## Stercobilin

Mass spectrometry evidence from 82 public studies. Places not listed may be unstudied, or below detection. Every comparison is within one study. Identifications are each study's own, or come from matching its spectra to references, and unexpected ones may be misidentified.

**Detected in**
* feces (Mus musculus) [23 studies]
* feces (Homo sapiens) [22 studies]
* cecal contents (Mus musculus) [4 studies]
* intestinal contents (Mus musculus) [4 studies]
* colon contents (Mus musculus) [4 studies]
* cecal contents (Rattus norvegicus) [4 studies]
* feces (Rattus norvegicus) [4 studies]
* feces (Bos taurus) [2 studies]
* rectal contents (Bos taurus) [2 studies]
* feces (Sus scrofa) [2 studies]
* rectal contents (Capra hircus) [1 study]
* feces (Cervus elaphus) [1 study]
* cecal contents (Gallus gallus) [1 study]
* cecal contents (Mus musculus with Clostridioides difficile) [1 study]
* feces (Mus musculus with Romboutsia ilealis) [1 study]
* feces (Mus musculus with Rhizopus microsporus) [1 study]
* colon (Mus musculus) [1 study]
* feces (Mus musculus with Saccharomyces boulardii) [1 study]
* colonic contents (Mus musculus) [1 study]
* feces (Panthera tigris altaica) [1 study]
* colon (Rattus norvegicus) [1 study]
* feces (Rhinolophus ferrumequinum) [1 study]
* cecal content (Sus scrofa) [1 study]
* colon contents (Sus scrofa) [1 study]
* compost (microbial community) [1 study]

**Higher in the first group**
* colonic feces of mice; L-NAME/high-salt hypertension vs normal control: 18× (n=6)

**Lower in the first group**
* stool of human infants vs stool of postpartum mothers; infants vs their mothers, 3 months postpartum: 48× (n=41)
* colonic feces of mice; Dubosiella newyorkensis DSM103457 gavage vs PBS, both in L-NAME/high-salt hypertensive mice: 31× (n=6)
* feces of Gansu red deer (Cervus elaphus kansuensis); wild vs captive red deer: 12× (n=6)